## PE 16:1_18:1

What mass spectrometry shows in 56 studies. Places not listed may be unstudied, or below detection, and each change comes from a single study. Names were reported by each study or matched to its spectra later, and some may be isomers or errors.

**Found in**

- cultured cells (Candida albicans): 2 studies
- CHO-K1 cells (Cricetulus griseus): 2 studies
- HCT116 cells (Homo sapiens): 2 studies
- colon (Mus musculus): 2 studies
- forelimb (Ambystoma mexicanum): 1 study
- embryo (Anopheles gambiae): 1 study
- cultured cells (Candida glabrata): 1 study
- CHO-K1 GS cells (Cricetulus griseus): 1 study
- CHO-S cells (Cricetulus griseus): 1 study
- CHO DG44 cells (Cricetulus griseus): 1 study
- CHO-DXB11 cells (Cricetulus griseus): 1 study
- mycelium (Diaporthe nobilis with Bacillus velezensis): 1 study
- whole adult (Drosophila melanogaster): 1 study
- cultured cells (Escherichia coli): 1 study
- HCCLM3 cells (Homo sapiens): 1 study
- HEK293T cells (Homo sapiens): 1 study
- iPSC-derived brain organoids (Homo sapiens): 1 study
- DLD-1 cells (Homo sapiens): 1 study
- LIM1215 cells (Homo sapiens): 1 study
- AGS cells (Homo sapiens): 1 study
- NCI-H460 cells (Homo sapiens): 1 study
- HEC-1-B cells (Homo sapiens): 1 study
- SK-OV-3 cells (Homo sapiens): 1 study
- N/TERT-1 cells (Homo sapiens): 1 study
- cortical organoids (Homo sapiens): 1 study
- SH-SY5Y cells (Homo sapiens): 1 study
- saliva (Homo sapiens): 1 study
- HepG2 cells (Homo sapiens): 1 study
- OVCAR-8 cells (Homo sapiens): 1 study
- 786-O cells (Homo sapiens): 1 study
- PANC-1 cells (Homo sapiens): 1 study
- cancer-associated adipocytes (Mus musculus): 1 study
- tumor-associated macrophages (Mus musculus): 1 study
- bone marrow-derived osteoclasts (Mus musculus): 1 study
- BV-2 cells (Mus musculus): 1 study
- skin wound (Mus musculus): 1 study
- spleen B cells (Mus musculus): 1 study
- inguinal white adipose tissue (Mus musculus): 1 study
- tear fluid (Mus musculus): 1 study
- C2C12 cells (Mus musculus): 1 study
- hepatocytes (Mus musculus): 1 study
- renal proximal tubule cells (Mus musculus): 1 study
- lens fiber cells (Mus musculus): 1 study
- skin (Mus musculus): 1 study
- macrophages (Mus musculus): 1 study
- retina (Mus musculus): 1 study
- alveolar macrophages (Mus musculus): 1 study
- cultured cells (Mycolicibacterium smegmatis): 1 study
- skeletal muscle satellite cells (Ovis aries): 1 study
- cultured cells (Proteus mirabilis): 1 study
- cultured cells (Pseudomonas aeruginosa): 1 study
- cultured cells (Pseudomonas protegens): 1 study
- cultured cells (Pseudomonas umsongensis): 1 study
- CTX TNA2 cells (Rattus norvegicus): 1 study
- blubber (Tursiops truncatus): 1 study

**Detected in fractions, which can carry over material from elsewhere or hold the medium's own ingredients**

- cultured cells, culture medium (Rhizopus microsporus): 1 study

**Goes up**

- oxygen-induced retinopathy vs normal development, postnatal day 12, in retinas of C57BL/6J mouse pups: 1.8-fold (n=6)
- oxygen-induced retinopathy vs normal development, postnatal day 15, in retinas of C57BL/6J mouse pups: 1.5-fold (n=6)
- Rhein hydrogel vs vehicle, in biofilm-infected diabetic skin wound tissue of C57BL/6J mice: 2.5-fold (n=3)
- Acaca deficiency vs control, day 8 after LCMV infection, in donor T follicular helper cells sorted from spleens of mouse recipients 8 days after LCMV infection: 1.8-fold (n=4)
- IDH1 R132H vs IDH1 wild-type, in endoplasmic reticulum-enriched fractions from human U251 glioma cells: 2-fold (n=3)

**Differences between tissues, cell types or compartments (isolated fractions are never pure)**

- endoplasmic reticulum vs Golgi apparatus, in Homo sapiens U251 cells: 4.6-fold lower (n=3)